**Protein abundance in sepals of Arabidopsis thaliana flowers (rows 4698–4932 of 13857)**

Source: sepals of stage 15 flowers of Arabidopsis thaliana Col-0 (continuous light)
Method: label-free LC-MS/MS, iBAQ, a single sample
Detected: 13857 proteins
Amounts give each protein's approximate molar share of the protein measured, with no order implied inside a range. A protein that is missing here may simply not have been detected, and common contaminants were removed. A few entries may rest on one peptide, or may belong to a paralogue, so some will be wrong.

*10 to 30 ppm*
A36 (Aspartic proteinase 36); AAH (Allantoate deiminase); AGD6 (Probable ADP-ribosylation factor GTPase-activating protein AGD6); AHL11 (AT-hook motif nuclear-localized protein 11); AHL13 (AT-hook motif nuclear-localized protein 13); AKR4C11 (Aldo-keto reductase family 4 member C11); AL6 (PHD finger protein ALFIN-LIKE 6); ARASP2 (Probable membrane metalloprotease ARASP2, chloroplastic); ARO2; At1g03900 (Uncharacterized protein At1g03900); At1g06260 (Cysteine proteinases superfamily protein); At1g09920 (TRAF-type domain-containing protein); At1g14310 (F14L17.7 protein); At1g15270 (Uncharacterized protein At1g15270); At1g15415 (F9L1.37); At1g15860 (Defective in cullin neddylation protein); At1g16210 (Coiled-coil domain-containing protein); At1g16960 (DC-UbP/UBTD2 N-terminal domain-containing protein); At1g18700 (DNAJ heat shock N-terminal domain-containing protein); At1g20760 (Uncharacterized protein At1g20760); At1g27350 (At1g27330); At1g28540 ((thale cress) hypothetical protein); At1g29980 (Uncharacterized protein T1P2.9).
At1g32520 (Uncharacterized protein At1g32520); At1g32780 (Alcohol dehydrogenase-like 3); At1g36280 (Adenylosuccinate lyase); At1g43900 (Probable protein phosphatase 2C 11); At1g55890 (Small ribosomal subunit protein mS78 (rPPR3a)); At1g62600 (Flavin-containing monooxygenase FMO GS-OX-like 4); At1g64355 (1-acyl-sn-glycerol-3-phosphate acyltransferase); At1g64390 (Endoglucanase 6); At1g66530 (Arginine--tRNA ligase, cytoplasmic); At1g66940 (non-specific serine/threonine protein kinase); At1g71780 (WD repeat protein); At1g74320 (Probable choline kinase 2); At1g75510 (At1g75700); AT1G77420; At1g77540 (Acetyltransferase At1g77540); At2g01220 (Uncharacterized protein At2g01220); At2g01870 (At2g01870); At2g02570 (Nucleic acid binding/RNA binding protein); At2g03640 (At2g03640); At2g03820 (60S ribosomal export protein NMD3); At2g04900 (Transmembrane protein 256 homolog); At2g14835 (Expressed protein); At2g19780 (Cell wall hydroxyproline-rich glycoprotein).
At2g21190 (ER lumen protein retaining receptor family protein); At2g23940 (Transmembrane protein); At2g26210 (Uncharacterized protein At2g26210); At2g27500 (Glucan endo-1,3-beta-glucosidase 14); At2g32850 (non-specific serine/threonine protein kinase); At2g34200 (Uncharacterized protein At2g34200); At2g34300 (Probable methyltransferase PMT25); At2g37020 (Translin family protein); At2g37230 (Large ribosomal subunit protein mL102 (rPPR5)); At2g40090 (Putative ABC1 protein At2g40090); At2g44260 (DUF946 family protein (DUF946)); At3g01060 (Lysine-tRNA ligase); At3g01930 (Major facilitator superfamily protein); At3g02710 (ARM repeat superfamily protein); At3g06660 (PAPA-1-like family protein / zinc finger (HIT type) family protein); At3g08680 (Probable inactive receptor kinase At3g08680); At3g08930 (LIMR family protein At3g08930); At3g09800 (Coatomer subunit zeta-2); At3g10250 (Histidine-tRNA ligase); At3g14380 (CASP-like protein 2A2); At3g15610 (Serine-threonine kinase receptor-associated protein); At3g15980 (Coatomer subunit beta'-3); At3g19950 (E3 ubiquitin-protein ligase RING1-like).
At3g22560 (Acyl-CoA N-acyltransferases (NAT) superfamily protein); At3g23760 ((thale cress) hypothetical protein); At3g45740 (Hydrolase family protein / HAD-superfamily protein); At3g51510 ((thale cress) hypothetical protein); AT3G51610; At3g52155 (Uncharacterized protein At3g52155, chloroplastic); At3g53950 (Aldehyde oxidase GLOX); AT3G54200; At4g00560 (NAD(P)-binding Rossmann-fold superfamily protein); At4g05090 (Putative 3'(2'),5'-bisphosphate nucleotidase, mitochondrial); At4g08280 (Glutaredoxin-like protein); At4g08310 (AT4G08310 protein); At4g09520 (Uncharacterized protein AT4g09520); At4g12230 (Maspardin); At4g12830 (AT4g12830/T20K18_180); At4g17260 (L-lactate dehydrogenase); At4g20330 (Transcription initiation factor IIE subunit beta); At4g21570 (Organic solute transporter ostalpha protein (DUF300)); At4g22360 (SWIB complex BAF60b domain-containing protein); AT4G22720; At4g31360 (Uncharacterized protein AT4g31360); At4g31490 (Coatomer subunit beta-2); At4g33120 (Uncharacterized protein).
At4g33480 (At4g33480); At4g39820 (Uncharacterized protein At4g39820); At5g01260 (Carbohydrate-binding-like fold); At5g01800 (Pulmonary surfactant-associated protein B); At5g05710 (PH domain-containing protein); At5g12410 (THUMP domain-containing protein); At5g14120 ((thale cress) hypothetical protein); At5g14680 (Adenine nucleotide alpha hydrolases-like superfamily protein); At5g17060 (ADP-ribosylation factor); At5g18430 (GDSL esterase/lipase At5g18430); At5g19150 (ATP-dependent (S)-NAD(P)H-hydrate dehydratase); At5g19630 (Alpha/beta-Hydrolases superfamily protein); At5g19680 (Protein phosphatase 1 regulatory inhibitor subunit PPP1R7 homolog); At5g22020 (At5g22020); At5g23535 ((thale cress) hypothetical protein); At5g27670 (Probable histone H2A.5); At5g38060 (Carboxypeptidase); At5g38640 (Translation initiation factor eIF2B subunit delta); At5g42250 (Alcohol dehydrogenase-like 7); AT5G43460; At5g47330 (Uncharacterized protein); At5g49900 (Non-lysosomal glucosylceramidase); At5g51880 (Fe2OG dioxygenase domain-containing protein).
At5g51950 (Uncharacterized protein At5g51950); At5g52580 (TBC1 domain family member 15); At5g53860 (Uncharacterized protein At5g53860); At5g53970 (Probable aminotransferase TAT2); At5g55050 (GDSL esterase/lipase At5g55050); At5g56900 (Zinc finger CCCH domain-containing protein 64); AT5G62720; At5g63180 (Probable pectate lyase 22); At5g63440 (UPF0235 protein At5g63440); At5g65685 (starch synthase); B3GALT12 (Probable beta-1,3-galactosyltransferase 12); BGLU25 (Probable inactive beta-glucosidase 25); BRR2C (DExH-box ATP-dependent RNA helicase DExH14); CAR11 (Protein C2-DOMAIN ABA-RELATED 11); CCR4-2 (Carbon catabolite repressor protein 4 homolog 2); CDKC-2 (Cyclin-dependent kinase C-2); CML20 (Probable calcium-binding protein CML20); CML38 (Calcium-binding protein CML38); CML50 (Probable calcium-binding protein CML50); CNX3 (Cyclic pyranopterin monophosphate synthase, mitochondrial); COG6 (Conserved oligomeric Golgi complex subunit 6); CSLB3 (Cellulose synthase-like protein B3); CSLD5 (Cellulose synthase-like protein D5).
CYP65 (Peptidyl-prolyl cis-trans isomerase CYP65); CYP76C1 (Cytochrome P450 76C1); CYP83A1 (Cytochrome P450 83A1); DCL4 (Dicer-like protein 4); DGR1 (Protein DUF642 L-GALACTONO-1,4-LACTONE-RESPONSIVE GENE 1); DIR14 (Dirigent protein 14); ECT2 (YTH domain-containing protein ECT2); EMB1796 (Pentatricopeptide repeat-containing protein At3g49240, mitochondrial); ENODL5 (Early nodulin-like protein 5); EXO1 (Exonuclease 1); FAR3 (Fatty acyl-CoA reductase 3); FC1 (Ferrochelatase-1, chloroplastic/mitochondrial); FIP37 (FKBP12-interacting protein of 37 kDa); FTCD-L (Formiminotransferase cyclodeaminase-like protein); FTSH9 (ATP-dependent zinc metalloprotease FTSH 9, chloroplastic); GAE1 (UDP-glucuronate 4-epimerase 1); GOS12 (Golgi SNAP receptor complex member 1-2); GRV2 (DnaJ homolog subfamily C GRV2); HOL3 (Probable thiol methyltransferase 2); IBR5 (Protein-tyrosine-phosphatase IBR5); IP5P3 (Type IV inositol polyphosphate 5-phosphatase 3); JMT (Jasmonate O-methyltransferase); LARP6A (La-related protein 6A).
LARP6B (La-related protein 6B); LST8-1 (Target of rapamycin complex subunit LST8-1); LYSA1 (Diaminopimelate decarboxylase 1, chloroplastic); MLO1 (MLO-like protein 1); MYB5 (Transcription repressor MYB5); NIFU2 (NifU-like protein 2, chloroplastic); NRPB10 (DNA-directed RNA polymerases II, IV and V subunit 10); NRPB8A (DNA-directed RNA polymerases II and V subunit 8A); NSP1 (Thiohydroximate-O-sulfate sulfur/sulfate-lyase (nitrile-forming) NSP1); NUDT16 (Nudix hydrolase 16, mitochondrial); NUDT23 (Nudix hydrolase 23, chloroplastic); NUP205 (Nuclear pore complex protein NUP205); OBAP2B (Oil body-associated protein 2B); OPT1 (Oligopeptide transporter 1); ORP3B (Oxysterol-binding protein-related protein 3B); ORRM2 (Organelle RRM domain-containing protein 2, mitochondrial); OXA1L (Mitochondrial inner membrane protein OXA1-like); PA200 (Proteasome activator subunit 4); PAP21 (Purple acid phosphatase 21); PATL6 (Patellin-6); PEPR1 (Leucine-rich repeat receptor-like protein kinase PEPR1); PER65 (Peroxidase 65); PEX5 (Peroxisome biogenesis protein 5).
PIS1 (CDP-diacylglycerol--inositol 3-phosphatidyltransferase 1); PLDGAMMA1 (Phospholipase D gamma 1); PME35 (Probable pectinesterase/pectinesterase inhibitor 35); PP7 (Serine/threonine-protein phosphatase 7); PRMT13 (Probable histone-arginine methyltransferase 1.3); PROT2 (Proline transporter 2); PUB4 (U-box domain-containing protein 4); PURU1 (Formyltetrahydrofolate deformylase 1, mitochondrial); QQT2 (GPN-loop GTPase QQT2); RABE1A (Ras-related protein RABE1a); RABG3B (Ras-related protein RABG3b); RH14 (DEAD-box ATP-dependent RNA helicase 14); RH52 (DEAD-box ATP-dependent RNA helicase 52); RH53 (DEAD-box ATP-dependent RNA helicase 53, mitochondrial); RLP54 (Receptor-like protein 54); RPA2A (Replication protein A 32 kDa subunit A); RPL2-N (Large ribosomal subunit protein uL2mz, N-terminal part); RPL21M (Large ribosomal subunit protein bL21m); RPL27AC (Large ribosomal subunit protein uL15x); RPL3B (Large ribosomal subunit protein uL3m); S-ACP-DES5 (Stearoyl-[acyl-carrier-protein] 9-desaturase 5, chloroplastic); SAC8 (Phosphoinositide phosphatase SAC8); SBT5.6 (Subtilisin-like protease SBT5.6).
SEC3A (Exocyst complex component SEC3A); SH3P3 (SH3 domain-containing protein 3); sks17; SMC1 (Structural maintenance of chromosomes protein 1); SRK2D (Serine/threonine-protein kinase SRK2D); STP6 (Sugar transport protein 6); STR18 (Thiosulfate sulfurtransferase 18); TAF15B (Transcription initiation factor TFIID subunit 15b); TDT (Tonoplast dicarboxylate transporter); TET7 (Tetraspanin-7); TFCE (Tubulin-folding cofactor E); THY-1 (Bifunctional dihydrofolate reductase-thymidylate synthase 1); TPR2; TPS11 (Probable alpha,alpha-trehalose-phosphate synthase [UDP-forming] 11); UBC14 (Ubiquitin-conjugating enzyme E2 14); UBP1B (Oligouridylate-binding protein 1B); UGE2 (UDP-glucose 4-epimerase 2); UGT71C5 (UDP-glycosyltransferase 71C5); UGT73B4 (UDP-glycosyltransferase 73B4); UGT80B1 (Sterol 3-beta-glucosyltransferase UGT80B1); UMK2 (Probable UMP-CMP kinase 2); VHA-a1 (V-type proton ATPase subunit a1); VIII-1 (Myosin-1).
WDL5 (Protein WVD2-like 5); WDR26 (WD repeat-containing protein 26 homolog); XCP1 (Cysteine protease XCP1); XCT (Protein XAP5 CIRCADIAN TIMEKEEPER); ZIP11 (Zinc transporter 11).